1,3-Dicaffeoylquinic acid

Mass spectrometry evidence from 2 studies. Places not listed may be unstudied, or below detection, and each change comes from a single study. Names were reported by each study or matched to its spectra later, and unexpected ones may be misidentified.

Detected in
leaf (Espeletia spp.) | 1 study

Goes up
forcing at 21 °C vs 11 °C, both 3 weeks, variety Symphonie — leaves of forced Belgian endive (Cichorium intybus) chicons — 9.1-fold (n=10)
forcing for 4 weeks vs 2 weeks, both at 16 °C, variety Symphonie — leaves of forced Belgian endive (Cichorium intybus) chicons — 4.2-fold (n=9)
forcing at 21 °C vs 11 °C, both 3 weeks, variety Takine — leaves of forced Belgian endive (Cichorium intybus) chicons — 20-fold (n=9)
forcing at 21 °C vs 11 °C, both 3 weeks, variety Vintor — leaves of forced Belgian endive (Cichorium intybus) chicons — 3.8-fold (n=10); this study has 2 more such comparisons